PC P-18:0_20:3

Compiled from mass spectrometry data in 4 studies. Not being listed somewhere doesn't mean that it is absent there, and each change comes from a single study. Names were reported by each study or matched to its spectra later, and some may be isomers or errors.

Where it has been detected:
- blood serum (Homo sapiens) | 2 studies
- blood plasma (Homo sapiens) | 1 study
- follicular fluid (Homo sapiens) | 1 study